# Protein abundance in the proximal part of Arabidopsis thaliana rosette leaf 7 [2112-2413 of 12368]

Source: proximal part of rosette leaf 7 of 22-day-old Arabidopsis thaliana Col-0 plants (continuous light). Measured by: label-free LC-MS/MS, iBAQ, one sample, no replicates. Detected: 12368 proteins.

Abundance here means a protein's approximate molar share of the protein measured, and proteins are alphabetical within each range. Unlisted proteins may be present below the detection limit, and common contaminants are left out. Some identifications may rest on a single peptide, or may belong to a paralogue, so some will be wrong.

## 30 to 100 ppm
• ABC transporter B family member 28 (ABCB28)
• ABC transporter F family member 4 (ABCF4)
• ATP-citrate synthase alpha chain protein 1 (ACLA-1)
• Alpha-galactosidase 2 (AGAL2)
• Probable aldo-keto reductase 2 (AGD2)
• ADP-ribosylation factor GTPase-activating protein AGD5 (AGD5)
• Bifunctional aspartokinase/homoserine dehydrogenase 2, chloroplastic (AKHSDH2)
• Aldehyde dehydrogenase family 3 member H1 (ALDH3H1)
• Acyl-acyl carrier protein thioesterase ATL3, chloroplastic (ALT3)
• THO complex subunit 4A (ALY1)
• Peptide chain release factor APG3, chloroplastic (APG3)
• L-arabinokinase (ARA1)
• Arginase 1, mitochondrial (ARGAH1)
• Actin-related protein 4 (ARP4)
• 1-aminocyclopropane-1-carboxylate oxidase homolog 6 (At1g04350)
• Probable pectate lyase 1 (At1g04680)
• NAD-dependent epimerase/dehydratase domain-containing protein (At1g09490)
• (thale cress) hypothetical protein (At1g09740)
• UspA domain-containing protein (At1g11360)
• NADH dehydrogenase [ubiquinone] 1 beta subcomplex subunit 3-B (At1g14450)
• Uncharacterized protein At1g15270 (At1g15270)
• At1g15730/F7H2_7 (At1g15730)
• Ketose-bisphosphate aldolase class-II family protein (At1g18270)
• Sugar transporter ERD6-like 4 (At1g19450)
• AT1G20220
• Phospho-2-dehydro-3-deoxyheptonate aldolase (At1g22410)
• Peptidyl-prolyl cis-trans isomerase (At1g26550)
• 50S ribosomal protein L34 (At1g29040)
• (thale cress) hypothetical protein (At1g29700)
• E3 ubiquitin-protein ligase (At1g33490)
• Uncharacterized protein (At1g33610)
• Uncharacterized protein (At1g33810)
• GDSL esterase/lipase At1g33811 (At1g33811)
• Defensin-like protein 32 (At1g35537)
• Polypyrimidine tract-binding protein homolog 3 (At1g43190)
• Prolyl endopeptidase (At1g50380)
• AT1G51805
• (thale cress) hypothetical protein (At1g52670)
• Dihydrolipoyllysine-residue acetyltransferase component 3 of pyruvate dehydrogenase complex, mitochondrial (At1g54220)
• WAS/WASL-interacting family protein (At1g55160)
• FAD/NAD(P)-binding oxidoreductase family protein (At1g56000)
• FAD/NAD(P)-binding oxidoreductase family protein (At1g57770)
• Uncharacterized GPI-anchored protein At1g61900 (At1g61900)
• Beta-ketoacyl-[acyl-carrier-protein] synthase III, chloroplastic (At1g62640)
• Transmembrane protein, putative (DUF2358) (At1g65230)
• Glutathione S-transferase 3, mitochondrial (At1g65820)
• Nuclear transport factor 2 (NTF2) family protein (At1g71480)
• Inhibitor I9 domain-containing protein (At1g71950)
• At1g75300 (At1g75300)
• Prolyl endopeptidase (At1g76140)
• Pollen Ole e 1 allergen and extensin family protein (At1g78040)
• NADH dehydrogenase [ubiquinone] 1 beta subcomplex subunit 7 (At2g02050)
• Signal recognition particle receptor subunit beta (At2g18770)
• (thale cress) hypothetical protein (At2g20920)
• Uncharacterized protein (At2g21385)
• Coatomer subunit alpha-2 (At2g21390)
• Alpha/beta-Hydrolases superfamily protein (At2g24280)
• Uncharacterized protein (At2g24395)
• ER membrane protein complex subunit-like protein (DUF2012) (At2g25310)
• At2g27290 (At2g27290)
• At2g32240/F22D22.1 (At2g32240)
• AT2G34250 protein (At2g34250)
• AT2G34510
• AT2G35830 protein (At2g35830)
• Thioredoxin-like protein AAED1, chloroplastic (At2g37240)
• NAD(P)-binding Rossmann-fold superfamily protein (At2g37540)
• AT2G47960
• NPL4-like protein 2 (At2g47970)
• AT3G04890 protein (At3g04890)
• Uncharacterized protein At3g12050 (At3g12050)
• Glucan endo-1,3-beta-glucosidase 4 (At3g13560)
• At3g13800 (At3g13800)
• AT3g15090/K15M2_24 (At3g15090)
• At3g15110 (At3g15110)
• Leucine-rich repeat (LRR) family protein (At3g19320)
• 6,7-dimethyl-8-ribityllumazine synthase (At3g32930)
• Enoyl-[acyl-carrier-protein] reductase, mitochondrial (At3g45770)
• soluble epoxide hydrolase (At3g51000)
• Pyruvate kinase (At3g52990)
• Probable proteasome inhibitor (At3g53970)
• Pectate lyase (At3g55140)
• AT3G56010
• (thale cress) hypothetical protein (At3g60810)
• Glycoside hydrolase family 19 catalytic domain-containing protein (At4g01700)
• At4g08240 (At4g08240)
• AT4g12830/T20K18_180 (At4g12830)
• GDSL esterase/lipase At4g18970 (At4g18970)
• Thylakoid lumenal 17.9 kDa protein, chloroplastic (At4g24930)
• Uncharacterized protein (At4g25315)
• Dihydrolipoyllysine-residue succinyltransferase component of 2-oxoglutarate dehydrogenase complex 2, mitochondrial (At4g26910)
• Protein yippee-like At4g27740 (At4g27740)
• GDSL esterase/lipase At4g28780 (At4g28780)
• (thale cress) hypothetical protein (At4g29480)
• At4g29870 (At4g29870)
• 2Fe-2S ferredoxin-type domain-containing protein (At4g32590)
• Uncharacterized protein AT4g32970 (At4g32970)
• Probable protein phosphatase 2C 62 (At4g33500)
• Costars family protein At4g33640 (At4g33640)
• At5g02050 (At5g02050)
• FAD synthase (At5g03430)
• (thale cress) hypothetical protein (At5g04830)
• AT5G08570
• TOG domain-containing protein (At5g14790)
• Probable inactive receptor kinase At5g16590 (At5g16590)
• GPI inositol-deacylase (At5g17670)
• L-ascorbate oxidase (At5g21105)
• Histone H2B.10 (At5g22880)
• Uncharacterized protein At5g24710 (At5g24710)
• Nodulin-like protein (At5g25940)
• AT5G35970 protein (At5g35970)
• Cysteine--tRNA ligase 2, cytoplasmic (At5g38830)
• Probable pectate lyase 20 (At5g48900)
• CYP96A4 (At5g52320)
• Uncharacterized protein PAM68-like (At5g52780)
• Trafficking protein particle complex subunit (At5g54750)
• glucose-6-phosphate 1-epimerase (At5g57330)
• D-xylose-proton symporter-like 3, chloroplastic (At5g59250)
• Probable quinone oxidoreductase (At5g61510)
• Uncharacterized protein At5g62140 (At5g62140)
• AT5G63620
• GTPase ERA-like, chloroplastic (At5g66470)
• Maf-like protein (At5g66550)
• Probable pterin-4-alpha-carbinolamine dehydratase, chloroplastic (ATP1)
• Beta carbonic anhydrase 5, chloroplastic (BCA5)
• Acid beta-fructofuranosidase 3, vacuolar (BFRUCT3)
• Beta-galactosidase 2 (BGAL2)
• Serine/threonine-protein kinase BSK1 (BSK1)
• Probable cinnamyl alcohol dehydrogenase 1 (CAD1)
• Cycloartenol synthase (CAS1)
• Vacuolar cation/proton exchanger 1 (CAX1)
• Cinnamoyl-CoA reductase 1 (CCR1)
• Pre-mRNA cleavage factor Im 25 kDa subunit 2 (CFIS2)
• Chalcone--flavanone isomerase 1 (CHI1)
• Probable chalcone--flavanone isomerase 3 (CHI3)
• Protein CHUP1, chloroplastic (CHUP1)
• Chloride channel protein CLC-a (CLC-A)
• 110 kDa U5 small nuclear ribonucleoprotein component CLO (CLO)
• Protein COBRA (COB)
• 10 kDa chaperonin 1, chloroplastic (CPN10-1)
• Prolycopene isomerase, chloroplastic (CRTISO)
• COP9 signalosome complex subunit 5a (CSN5A)
• Cold shock protein 2 (CSP2)
• Cold shock domain-containing protein 3 (CSP3)
• CTF2B
• Carboxyl-terminal-processing peptidase 2, chloroplastic (CTPA2)
• Cullin-4 (CUL4)
• Probable carboxylesterase 4, mitochondrial (CXE4)
• Probable carboxylesterase 7 (CXE7)
• Transmembrane ascorbate ferrireductase 1 (CYB561A)
• Sterol 14-demethylase (CYP51G1)
• Cytochrome P450 71B2 (CYP71B2)
• Remorin (DBP)
• 1,4-dihydroxy-2-naphthoyl-CoA thioesterase 1 (DHNAT1)
• DJ-1 protein homolog E (DJ1E)
• Phragmoplastin DRP1C (DRP1C)
• Enoyl-CoA hydratase 2, peroxisomal (ECH2)
• NEDD8-activating enzyme E1 catalytic subunit (ECR1)
• Probable zinc metalloprotease EGY1, chloroplastic (EGY1)
• Leucine--tRNA ligase, chloroplastic/mitochondrial (EMB2369)
• ER membrane protein complex subunit 8/9 homolog (EMB2731)
• Tyrosine--tRNA ligase, chloroplastic/mitochondrial (EMB2768)
• Cytosolic enolase 3 (ENO3)
• Early nodulin-like protein 15 (ENODL15)
• Early nodulin-like protein 9 (ENODL9)
• Expansin-A11 (EXPA11)
• Dihydroceramide fatty acyl 2-hydroxylase FAH2 (FAH2)
• Protein FATTY ACID EXPORT 1, chloroplastic (FAX1)
• Ferrochelatase-2, chloroplastic (FC2)
• Ferritin-3, chloroplastic (FER3)
• Peptidyl-prolyl cis-trans isomerase FKBP16-1, chloroplastic (FKBP16-1)
• Flowering locus K homology domain (FLK)
• Protein FLUORESCENT IN BLUE LIGHT, chloroplastic (FLU)
• Flavin-containing monooxygenase FMO GS-OX3 (FMOGS-OX3)
• Clustered mitochondria protein (FMT)
• Farnesyl pyrophosphate synthase 1, mitochondrial (FPS1)
• Phytochrome-associated serine/threonine-protein phosphatase 3 (FYPP3)
• Glycerophosphodiester phosphodiesterase GDPDL4 (GDPDL4)
• ATPase GET3A (GET3A)
• ATPase GET3D, chloroplastic (GET3D)
• Gamma-glutamylcyclotransferase 2-3 (GGCT2;3)
• GHS1
• GCN5-related N-acetyltransferase 8 (GNAT8)
• 14-3-3-like protein G-BOX factor 14 kappa (GRF8)
• Glutathione S-transferase U17 (GSTU17)
• Glutathione S-transferase U18 (GSTU18)
• DNA gyrase subunit A, chloroplastic/mitochondrial (GYRA)
• DNA gyrase subunit B, mitochondrial (GYRBM)
• Zinc finger BED domain-containing protein DAYSLEEPER (HAT)
• 7-hydroxymethyl chlorophyll a reductase, chloroplastic (HCAR)
• Hypersensitive-induced response protein 1 (HIR1)
• Histidine biosynthesis bifunctional protein hisIE, chloroplastic (HISN2)
• Homocysteine S-methyltransferase 2 (HMT-2)
• HON5
• Heat shock 70 kDa protein 2 (HSP70-2)
• Heat shock protein 90-6, mitochondrial (HSP90-6)
• Isocitrate dehydrogenase [NAD] catalytic subunit 6, mitochondrial (IDH6)
• Translation initiation factor IF3-2, chloroplastic (IF3-2)
• Probable esterase KAI2 (KAI2)
• K(+) efflux antiporter 2, chloroplastic (KEA2)
• Kinesin-like protein KIN-14A (KIN14A)
• Lycopene beta cyclase, chloroplastic (LCY1)
• Photosystem I chlorophyll a/b-binding protein 5, chloroplastic (LHCA5)
• Cytokinin riboside 5'-monophosphate phosphoribohydrolase LOG8 (LOG8)
• Protein LOW PSII ACCUMULATION 1, chloroplastic (LPA1)
• Sm-like protein LSM2 (LSM2)
• Methionine aminopeptidase 1D, chloroplastic/mitochondrial (MAP1D)
• Methylesterase 10 (MES10)
• MICOS complex subunit MIC10 (MIC10)
• MICOS complex subunit MIC60, mitochondrial (MIC60)
• Mitogen-activated protein kinase kinase 2 (MKK2)
• MA3 DOMAIN-CONTAINING TRANSLATION REGULATORY FACTOR 3 (MRF3)
• Cytochrome b (MT-CYB)
• Acyl carrier protein 2, mitochondrial (MTACP2)
• 5'-methylthioadenosine nucleosidase (MTN1)
• N-terminal acetyltransferase A complex catalytic subunit NAA10 (NAA10)
• NADP-dependent malic enzyme 1 (NADP-ME1)
• Nucleosome assembly protein 1;1 (NAP1;1)
• Cytosolic Fe-S cluster assembly factor NBP35 (NBP35)
• Alternative NAD(P)H-ubiquinone oxidoreductase C1, chloroplastic/mitochondrial (NDC1)
• NifU-like protein 4, mitochondrial (NIFU4)
• Chlorophyll(ide) b reductase NOL, chloroplastic (NOL)
• Probable nucleolar protein 5-2 (NOP5-2)
• Thioredoxin reductase 1, mitochondrial (NTR1)
• Nudix hydrolase 1 (NUDT1)
• Nudix hydrolase 26, chloroplastic (NUDT26)
• Nudix hydrolase 3 (NUDT3)
• Nudix hydrolase 6 (NUDT6)
• Oxysterol-binding protein-related protein 3C (ORP3C)
• OVARIAN TUMOR DOMAIN-containing deubiquitinating enzyme 2 (OTU2)
• Tryptophan--tRNA ligase, chloroplastic/mitochondrial (OVA4)
• Probable prolyl 4-hydroxylase 4 (P4H4)
• Proteasome subunit alpha type-5-B (PAE2)
• Probable plastid-lipid-associated protein 2, chloroplastic (PAP2)
• Very-long-chain (3R)-3-hydroxyacyl-CoA dehydratase PASTICCINO 2 (PAS2)
• Proteasome subunit beta type-7-B (PBB2)
• Peptide deformylase 1A, chloroplastic/mitochondrial (PDF1A)
• 3-phosphoinositide-dependent protein kinase 1 (PDPK1)
• PGR5-like protein 1B, chloroplastic (PGRL1B)
• Proline iminopeptidase (PIP)
• Phospholipase D delta (PLDDELTA)
• Phospholipase D gamma 1 (PLDGAMMA1)
• Pyridoxal reductase, chloroplastic (PLR1)
• Probable pinoresinol-lariciresinol reductase 3 (PLR3)
• Pectinesterase/pectinesterase inhibitor 18 (PME18)
• Probable pectinesterase/pectinesterase inhibitor 25 (PME25)
• Protein PLASTID MOVEMENT IMPAIRED 1 (PMI1)
• Soluble inorganic pyrophosphatase 5 (PPA5)
• Probable protein phosphatase 2C 21 (PPC4-2)
• Proton pump-interactor 1 (PPI1)
• Pullulanase 1, chloroplastic (PU1)
• Phosphoribosylformylglycinamidine cyclo-ligase, chloroplastic (PUR5)
• Aspartate carbamoyltransferase, chloroplastic (PYRB)
• Ras-related protein RABA1b (RABA1B)
• Ras-related protein RABA1e (RABA1E)
• Ras-related protein RABA2c (RABA2C)
• Ras-related protein RABF1 (RABF1)
• Ras-related protein RABG3c (RABG3C)
• Ras-related protein RABG3e (RABG3E)
• RGG repeats nuclear RNA binding protein B (RGGB)
• RuvB-like protein 1 (RIN1)
• Ribonuclease J (RNJ)
• U1 small nuclear ribonucleoprotein 70 kDa (RNU1)
• Large ribosomal subunit protein eL19z (RPL19B)
• Large ribosomal subunit protein eL24z (RPL24A)
• Small ribosomal subunit protein eS21y (RPS21C)
• Serine/arginine-rich splicing factor RSZ21 (RSZ21)
• SAP130A
• Subtilisin-like protease SBT4.1 (SBT4.1)
• Serine carboxypeptidase-like 26 (SCPL26)
• Serine carboxypeptidase-like 29 (SCPL29)
• Serine carboxypeptidase-like 34 (SCPL34)
• Serine carboxypeptidase-like 35 (SCPL35)
• Serine carboxypeptidase-like 49 (SCPL49)
• Tropinone reductase homolog At2g29360 (SDR)
• Short-chain dehydrogenase reductase 3a (SDR3a)
• SEC61G2
• Protein SGT1 homolog A (SGT1A)
• SKP1-like protein 1A (SKP1A)
• SEC1 family transport protein SLY1 (SLY1)
• SMB
• Protein STRICTOSIDINE SYNTHASE-LIKE 10 (SSL10)
• Serine/threonine-protein kinase STN8, chloroplastic (STN8)
• Rhodanese-like domain-containing protein 10 (STR10)
• Cysteine--tRNA ligase, chloroplastic/mitochondrial (SYCO)
• Thiamine biosynthetic bifunctional enzyme TH1, chloroplastic (TH1)
• Translocase of chloroplast 34, chloroplastic (TOC34)
• Two pore calcium channel protein 1 (TPC1)
• Transportin-1 (TRN1)
• Tryptophan synthase beta chain 1, chloroplastic (TSB1)
• TSBtype2
• Tubulin alpha-1 chain (TUBA1)
• Splicing factor U2af small subunit A (U2AF35A)
• Ubiquitin C-terminal hydrolase 12 (UBP12)
• Ubiquitin carboxyl-terminal hydrolase 2 (UBP2)
• UDP-glucuronic acid decarboxylase 2 (UXS2)
• Vesicle-associated membrane protein 713 (VAMP713)
• V-type proton ATPase subunit c''1 (VHA-c''1)
• Serine/threonine-protein kinase VIK (VIK)
• WD repeat-containing protein VIP3 (VIP3)
• Villin-3 (VLN3)
• Villin-4 (VLN4)
• Tocopherol cyclase, chloroplastic (VTE1)